# TG 16:0_32:2

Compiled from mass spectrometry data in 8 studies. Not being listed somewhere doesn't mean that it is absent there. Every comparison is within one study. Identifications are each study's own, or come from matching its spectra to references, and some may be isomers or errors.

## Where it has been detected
- blood plasma (Homo sapiens) | 2 studies
- N/TERT-1 cells (Homo sapiens) | 1 study
- 786-O xenograft tumor (Homo sapiens with Mus musculus) | 1 study
- blood serum (Homo sapiens) | 1 study
- breast cancer cell lines (Homo sapiens) | 1 study
- EO771 cells (Mus musculus) | 1 study

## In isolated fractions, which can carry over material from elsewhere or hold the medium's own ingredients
- BV-2 cells, culture medium (Mus musculus) | 1 study

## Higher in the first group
- 6-month convalescence vs acute COVID-19 — EDTA blood plasma of adults — 1.8-fold (n=117)
- palmitoleic acid (5 µM, 2 days) vs DMSO — mouse EO771 breast cancer cells — 14-fold (n=3)